Leaf metabolite differences between Amaranthus caudatus cultivars Emerald Tassels and Coral Fountain

Emerald Tassels and Coral Fountain are two grain amaranth cultivars of the same species, Amaranthus caudatus. Both were grown together in a greenhouse, and leaves from two-month-old plants were pooled from several individuals per sample, freeze-dried and profiled by untargeted liquid chromatography–tandem mass spectrometry. The comparison shows how leaf chemistry varies between cultivars within a species.

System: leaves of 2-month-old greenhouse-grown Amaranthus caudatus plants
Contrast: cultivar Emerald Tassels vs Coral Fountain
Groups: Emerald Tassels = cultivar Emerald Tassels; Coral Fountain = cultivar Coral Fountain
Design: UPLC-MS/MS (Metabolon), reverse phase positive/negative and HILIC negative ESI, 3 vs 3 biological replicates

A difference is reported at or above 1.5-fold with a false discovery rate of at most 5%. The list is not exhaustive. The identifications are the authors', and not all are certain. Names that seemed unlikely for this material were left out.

Of 345 compounds compared, 60 were higher and 21 lower in “Emerald Tassels” than in “Coral Fountain”.

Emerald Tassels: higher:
Metabolite,Fold change,Same direction in
Leu-Gln (tentative),13×,3/3
Phe-Ala,10×,3/3
Nicotinic acid,7.4×,3/3
"2,3-Dihydroxyisovaleric acid",7.2×,3/3
Phe-Gly,6.9×,3/3
Tryptamine,6.6×,3/3
Uric acid,5.5×,3/3
Fructose,5.1×,3/3
Leu-Gly,4.8×,3/3
Maltose,4.3×,3/3
Orotic acid,4.3×,3/3
N-Acetylmethionine sulfoxide,3.5×,3/3
Quinolinic acid,3.5×,3/3
Guanine,3.4×,3/3
2-Isopropylmalic acid,3.2×,3/3
Gly-Val,3.2×,3/3
Glucose,3.1×,3/3
Hypoxanthine,2.9×,3/3
Dihydroorotic acid,2.9×,3/3
Isocitric acid,2.5×,3/3
DGMG 18:3 (tentative),2.5×,3/3
N-Acetylmethionine,2.4×,3/3
3-Dehydroshikimic acid,2.4×,3/3
Pi-Methylimidazoleacetic acid,2.3×,3/3
Methionine sulfone,2.3×,3/3
1-Methyladenine,2.3×,3/3
N-Monomethylarginine,2.2×,3/3
Ethanolamine,2.2×,3/3
Citrulline,2.2×,3/3
AMP,2.2×,3/3
4-Acetamidobutanoic acid,2.1×,3/3
gamma-Glu-Glu,2.1×,3/3
FA 20:1;DC (tentative),2.1×,3/3
NAD+,2.1×,3/3
Arabonic acid or Xylonic acid,2×,3/3
S-Adenosylhomocysteine,2×,3/3
N-Acetylphenylalanine,1.9×,3/3
Inosine,1.9×,3/3
Quinic acid,1.9×,3/3
Allantoic acid,1.8×,3/3
N-Acetylglutamic acid,1.8×,3/3
N-Acetylglutamine,1.8×,3/3
Thymidine,1.8×,3/3
N6-Methyladenosine,1.7×,3/3
Nicotianamine,1.7×,3/3
Thioproline,1.7×,3/3
Glutamine,1.7×,3/3
Deoxyadenosine,1.7×,3/3
N-Acetylleucine,1.6×,3/3
Dopamine,1.6×,3/3
Cytidine,1.6×,3/3
Dimethylethanolamine,1.6×,3/3
Nicotinamide,1.6×,3/3
Anthranilic acid,1.6×,3/3
Spermidine,1.6×,3/3
Oxalic acid,1.6×,3/3
Ornithine,1.5×,3/3
LPC 18:2,1.5×,3/3
LPC 18:0,1.5×,3/3
Cysteinesulfinic acid,1.5×,3/3

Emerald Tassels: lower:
Compound,Fold change,Same direction in
Ascorbic acid,3.1×,3/3
Saccharopine,2.9×,3/3
2-Aminoadipic acid,2.8×,3/3
LPG 16:0 (tentative),2.5×,3/3
Adenosine 2'-phosphate,2.4×,3/3
MGMG 18:2 (tentative),2.2×,3/3
S-Methylmethionine,2.1×,3/3
LPE 18:1,2.1×,3/3
N-Acetylhistidine,2×,3/3
Stachyose,2×,3/3
Histidine,1.9×,3/3
2-Oxoarginine (tentative),1.8×,3/3
Imidazolelactic acid,1.8×,3/3
Oleoyl ethanolamide,1.7×,3/3
N6-Acetyllysine,1.7×,3/3
3-Hydroxybenzoic acid,1.6×,3/3
3-Phosphoglyceric acid,1.6×,3/3
Salicylate glucoside,1.6×,3/3
Pyroglutamic acid,1.6×,3/3
1-Methylhistidine,1.5×,3/3
PE 16:0_18:1,1.5×,3/3

Several dipeptides (Leu-Gln, Phe-Ala, Phe-Gly, Leu-Gly) and the free sugars fructose, glucose and maltose are higher in Emerald Tassels. So are a number of nucleotide-related compounds: guanine, hypoxanthine, uric acid, and the pyrimidine-pathway intermediates orotic and dihydroorotic acid. Ascorbic acid is lower in Emerald Tassels, and free sugar levels in leaves can shift with time of day and developmental stage.